**Candidate compatible solutes in Brevibacterium epidermidis TRM83610 grown without added NaCl**

Brevibacterium epidermidis TRM83610 is a halotolerant actinobacterium isolated from a saline lake on the Qinghai-Tibet Plateau. It was grown for six days at 37 °C in a fermentation medium with no added salt. Harvested cells were freeze-dried and extracted, and a targeted LC-MS/MS panel quantified small molecules that can act as compatible solutes, which are organic osmolytes that cells accumulate to balance external salt, or as their precursors.

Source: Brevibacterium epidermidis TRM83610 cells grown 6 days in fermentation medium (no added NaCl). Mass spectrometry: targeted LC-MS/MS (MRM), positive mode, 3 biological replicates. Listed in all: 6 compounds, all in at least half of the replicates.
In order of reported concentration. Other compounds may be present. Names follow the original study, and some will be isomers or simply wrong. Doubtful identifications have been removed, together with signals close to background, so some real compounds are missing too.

• Glutamic acid
• Betaine
• Aspartic acid
• Glutamine
• N6-Acetyllysine
• N-Acetylornithine

Glutamic acid and betaine account for most of what this panel measured in unsalted cells. Betaine may partly be taken up from the yeast extract in the medium rather than made by the cells. Ectoine, the strain's main compatible solute, was not part of this panel.